**LPS 18:1**

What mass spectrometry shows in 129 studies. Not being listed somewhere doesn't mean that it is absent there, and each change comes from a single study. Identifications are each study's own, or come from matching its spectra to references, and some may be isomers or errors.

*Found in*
liver (Mus musculus) [6 studies]
brain (Mus musculus) [6 studies]
hippocampus (Mus musculus) [3 studies]
head (Drosophila melanogaster) [2 studies]
liver (Eleutheronema tetradactylum) [2 studies]
HCT116 cells (Homo sapiens) [2 studies]
MDA-MB-231 cells (Homo sapiens) [2 studies]
A549 cells (Homo sapiens) [2 studies]
striatum (Mus musculus) [2 studies]
heart (Mus musculus) [2 studies]
tumor-associated macrophages (Mus musculus) [2 studies]
esophagus (Rattus norvegicus) [2 studies]
liver (Rattus norvegicus) [2 studies]
cultured cells (Saccharomyces cerevisiae) [2 studies]
salivary gland (Aedes aegypti) [1 study]
milk (Ailuropoda melanoleuca) [1 study]
mycelium (Aspergillus fumigatus) [1 study]
brain (Bombus terrestris) [1 study]
hemolymph (Bombus terrestris) [1 study]
wing (Bombyx mori) [1 study]
whole organism (Bombyx mori) [1 study]
whole larva (Bombyx mori) [1 study]
cultured cells (Candida albicans) [1 study]
ovary (Canis lupus familiaris) [1 study]
lung (Canis lupus familiaris) [1 study]
lung (Canis lupus familiaris with Toxocara canis) [1 study]
ovary (Capra hircus) [1 study]
uterus (Capra hircus) [1 study]
CHO cells (Cricetulus griseus) [1 study]
whole body (Drosophila melanogaster) [1 study]
brain (Eleutheronema tetradactylum) [1 study]
intestine (Eleutheronema tetradactylum) [1 study]
hepatopancreas (Eriocheir sinensis) [1 study]
cecal contents (Gallus gallus) [1 study]
cecum (Gallus gallus) [1 study]
subcutaneous adipose tissue (Gallus gallus domesticus) [1 study]
Ect1/E6E7 cells (Homo sapiens) [1 study]
T47D cells (Homo sapiens) [1 study]
myometrium (Homo sapiens) [1 study]
HepG2 cells (Homo sapiens) [1 study]
NCI-H28 cells (Homo sapiens) [1 study]
heart left ventricle (Homo sapiens) [1 study]
HK-2 cells (Homo sapiens) [1 study]
HEK293 cells (Homo sapiens) [1 study]
LIM1215 cells (Homo sapiens) [1 study]
diabetic foot ulcer (Homo sapiens with Staphylococcus aureus) [1 study]
AGS cells (Homo sapiens) [1 study]
colon (Homo sapiens) [1 study]
NCI-H460 cells (Homo sapiens) [1 study]
HEC-1-B cells (Homo sapiens) [1 study]
SK-OV-3 cells (Homo sapiens) [1 study]
breast milk (Homo sapiens) [1 study]
N/TERT-1 cells (Homo sapiens) [1 study]
A549 cells (Homo sapiens with Alphainfluenzavirus influenzae) [1 study]
786-O xenograft tumor (Homo sapiens with Mus musculus) [1 study]
A2780/DDP cells (Homo sapiens) [1 study]
Ramos cells (Homo sapiens) [1 study]
urine (Homo sapiens) [1 study]
feces (Homo sapiens) [1 study]
PC-3M cells (Homo sapiens) [1 study]
skin (Homo sapiens) [1 study]
patient-derived xenograft tumor (Homo sapiens with Mus musculus) [1 study]
breast tumor (Homo sapiens) [1 study]
meconium (Homo sapiens) [1 study]
HepaRG cells (Homo sapiens) [1 study]
MCF-7 cells (Homo sapiens) [1 study]
glioblastoma xenograft (Homo sapiens with Mus musculus) [1 study]
H9 embryonic stem cells (Homo sapiens) [1 study]
blood plasma (Homo sapiens) [1 study]
PANC-1 cells (Homo sapiens) [1 study]
SW1990 cells (Homo sapiens) [1 study]
pancreas (Homo sapiens) [1 study]
Panc 10.05 cells (Homo sapiens) [1 study]
breast cancer cell lines (Homo sapiens) [1 study]
ISE6 cells (Ixodes scapularis) [1 study]
ISE6 cells (Ixodes scapularis with Anaplasma phagocytophilum) [1 study]
ISE6 cells (Ixodes scapularis with Borrelia burgdorferi) [1 study]
ISE6 cells (Ixodes scapularis with Rickettsia buchneri) [1 study]
cultured cells (Komagataella phaffii) [1 study]
anterior insular cortex (Macaca fascicularis) [1 study]
parietal cortex (Macaca fascicularis) [1 study]
primary visual cortex (Macaca fascicularis) [1 study]
colon (Macaca fascicularis) [1 study]
glioblastoma (Mus musculus) [1 study]
bone marrow-derived dendritic cells (Mus musculus) [1 study]
sperm (Mus musculus) [1 study]
oral squamous cell carcinoma (Mus musculus) [1 study]
femur (Mus musculus) [1 study]
colon contents (Mus musculus) [1 study]
colon (Mus musculus) [1 study]
hepatocellular carcinoma (Mus musculus) [1 study]
feces (Mus musculus) [1 study]
medial prefrontal cortex (Mus musculus) [1 study]
frontal lobe (Mus musculus) [1 study]
skin wound (Mus musculus) [1 study]
4T1 tumor (Mus musculus) [1 study]
MSIE cells (Mus musculus) [1 study]
gastrocnemius muscle (Mus musculus) [1 study]
colorectal tumor (Mus musculus) [1 study]
lung (Mus musculus) [1 study]
stomach (Mus musculus) [1 study]
kidney (Mus musculus) [1 study]
inner ear (Mus musculus) [1 study]
NIH-3T3 cells (Mus musculus) [1 study]
lens (Mus musculus) [1 study]
lens fiber cells (Mus musculus) [1 study]
epididymal white adipose tissue (Mus musculus) [1 study]
visceral white adipose tissue (Mus musculus) [1 study]
embryonic stem cells (Mus musculus) [1 study]
prostate (Mus musculus) [1 study]
placenta (Mus musculus) [1 study]
cerebral cortex (Mus musculus) [1 study]
brown adipose tissue (Mus musculus) [1 study]
embryonic fibroblasts (Mus musculus) [1 study]
quadriceps muscle (Mus musculus) [1 study]
bone marrow stromal cells (Mus musculus) [1 study]
bone marrow monocytes (Mus musculus) [1 study]
abdominal aorta (Oryctolagus cuniculus) [1 study]
skeletal muscle satellite cells (Ovis aries) [1 study]
colon (Rattus norvegicus) [1 study]
blood serum (Rattus norvegicus) [1 study]
intestine (Seriola dumerili) [1 study]
blood serum (Sus scrofa) [1 study]
bone marrow adipose tissue (Sus scrofa) [1 study]
epicardial adipose tissue (Sus scrofa) [1 study]
intermuscular adipose tissue (Sus scrofa) [1 study]
mammary adipose tissue (Sus scrofa) [1 study]
subcutaneous adipose tissue (Sus scrofa) [1 study]
liver (Sus scrofa) [1 study]
ileum (Sus scrofa) [1 study]
larva (Tenebrio molitor) [1 study]
hindgut (microbial community with Bombus terrestris) [1 study]

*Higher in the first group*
Lactobacillus apis supplementation (9 days) vs unsupplemented — haemolymph of adult Bombus terrestris worker bees — 2.1× (n=6)
Hi-MYC vs wild type, both on control diet — dorsolateral prostate lobes of 24-week-old FVB mice — 6.2× (n=6)
Hi-MYC vs wild type, both on high-fat diet — dorsolateral prostate lobes of 24-week-old FVB mice — 8.5× (n=6)
high-fat diet vs standard diet, wild type — skeletal muscle of adult male C57BL/6J mice — quantified only in WT high-fat diet (n=5)
high-fat diet vs standard diet, NQO1 transgenic — skeletal muscle of adult male C57BL/6J mice — quantified only in NQO1-Tg high-fat diet (n=5)
acute wound edge day 7 vs unwounded skin — skin biopsies from the lower leg of older human adults — 1.8× (n=13)
Rhein hydrogel vs vehicle — biofilm-infected diabetic skin wound tissue of C57BL/6J mice — 2.1× (n=3)

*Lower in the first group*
influenza A H1N1 (WSN) infection vs mock — human A549 lung adenocarcinoma cells — 3.9× (n=6)
5 µM tebufenpyrad (24 h) vs DMSO control — human HepaRG cells — 4.5× (n=3)
10 µM tebufenpyrad (24 h) vs DMSO control — human HepaRG cells — 2.8× (n=3)
3-bromopyruvate (2 h) vs water vehicle — human Hep-G2 hepatoblastoma cells — 1.9× (n=4)
menadione (2 h) vs DMSO vehicle — human Hep-G2 hepatoblastoma cells — 1.8× (n=4)
Borrelia burgdorferi infection (1 h) vs uninfected — Ixodes scapularis ISE6 embryonic cells — 4.1× (n=4)
Malus hupehensis leaf extract (1.68 g/kg, 10 days) vs saline, both with carbon tetrachloride-induced liver injury — liver of male C57BL/6J mice — 2× (n=7)
early-stage lung adenocarcinoma tumour vs paired normal adjacent tissue — resected lung tissue from patients with early-stage lung adenocarcinoma — 1.5× (n=65)
PDAC tumor vs non-tumor pancreatic tissue — pancreatic tissue from patients with pancreatic ductal adenocarcinoma — 1.8× (n=33)
insulin adipogenic induction vs uninduced — cultured skeletal muscle satellite cells isolated from longissimus dorsi of 1-day-old Hu sheep — 2× (n=6)